## Antibody staining plus FACS sorting versus direct pelleting: lipids in mouse peritoneal macrophages (positive-mode LC-MS)

Peritoneal macrophages were elicited in C57BL/6 mice with thioglycollate and collected by lavage. Control cells were snap-frozen directly. Test cells were Fc-blocked, stained with a fluorescent anti-CD45 antibody, and sorted whole by FACS before freezing. Lipid extracts were analysed by reversed-phase LC-MS in positive ion mode.

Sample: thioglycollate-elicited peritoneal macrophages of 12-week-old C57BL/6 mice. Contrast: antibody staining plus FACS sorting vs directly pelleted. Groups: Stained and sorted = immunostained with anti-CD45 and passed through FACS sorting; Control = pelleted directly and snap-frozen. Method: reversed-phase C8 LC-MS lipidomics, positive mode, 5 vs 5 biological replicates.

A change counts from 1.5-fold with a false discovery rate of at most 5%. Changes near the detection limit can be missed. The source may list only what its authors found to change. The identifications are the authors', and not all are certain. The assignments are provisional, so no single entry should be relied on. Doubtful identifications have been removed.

Of 34 compounds compared, none was higher and 3 lower in “Stained and sorted” than in “Control”.

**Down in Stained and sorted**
Carnitine	9.3x, 5/5 agree, q=0.0005
PE P-40:4	3.2x, 5/5 agree, q=0.01
PS 40:4	2.6x, 5/5 agree, q=0.04

Free carnitine shows the largest drop, about nine-fold, alongside smaller decreases in PE P-40:4 and PS 40:4.